# Small molecules in conditioned medium of untreated mouse small intestinal epithelial (MSIE) cells, reverse-phase negative-mode LC-MS

Immortalized mouse small intestinal epithelial (MSIE) cells were grown for two days in RPMI 1640 with insulin-transferrin-selenium, penicillin/streptomycin and 5% fetal bovine serum. The medium was passed through a 3 kDa filter, and the small-molecule fraction was profiled by untargeted LC-MS/MS in reverse-phase negative-ion mode. The signal mixes medium ingredients, serum components and substances released or modified by the cells.

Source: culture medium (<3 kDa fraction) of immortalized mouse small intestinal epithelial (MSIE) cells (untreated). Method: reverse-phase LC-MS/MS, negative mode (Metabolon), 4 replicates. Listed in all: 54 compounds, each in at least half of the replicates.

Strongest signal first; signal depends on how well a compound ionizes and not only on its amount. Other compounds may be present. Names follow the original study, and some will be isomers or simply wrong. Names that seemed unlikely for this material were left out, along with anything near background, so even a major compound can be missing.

1. Pyroglutamic acid
2. Sulfate (tentative)
3. Pyridoxine
4. Malic acid
5. Pantothenic acid
6. Phenylacetylglycine
7. Nicotinic acid
8. Ketoleucine
9. Thymidine
10. Citric acid
11. Histidine
12. Glycerol
13. p-Cresol sulfate
14. Uridine
15. Isovaleric acid
16. Aconitic acid
17. Butyric acid or Isobutyric acid
18. Deoxyuridine
19. Hippuric acid
20. Pseudouridine
21. 4-Hydroxyphenyllactic acid
22. N-Acetylalanine
23. Taurine
24. Xanthosine
25. 2-Methylcitric acid or Homocitric acid
26. Dihydrouridine
27. Thymine
28. Phenol sulfate
29. N-Acetylmethionine
30. 2'-O-Methyluridine
31. N-Acetylthreonine
32. N-Formylmethionine
33. N-Acetylphenylalanine
34. Benzoic acid
35. N-Acetylleucine
36. 4-Pyridoxic acid
37. N-Lactoylvaline
38. Phosphoenolpyruvic acid
39. N-Acetyltaurine
40. O-Sulfotyrosine
41. N-Lactoyl-phenylalanine
42. N-Acetylisoleucine
43. N5-Acetylornithine
44. N-Lactoyl isoleucine
45. 5-Methyluridine
46. Hypoxanthine
47. Indolelactic acid
48. Guanosine
49. 4-Hydroxyphenylpyruvic acid
50. Pantoic acid
51. Riboflavin; detected in 3 of 4
52. N-Lactoyltyrosine
53. S-Adenosylhomocysteine
54. Inosine; detected in 3 of 4

Vitamins from the medium, such as pyridoxine and pantothenate, are prominent. Phenylacetylglycine, p-cresol sulfate and hippurate are host–gut microbe co-metabolites; here they most likely come from the bovine serum and not from the cells.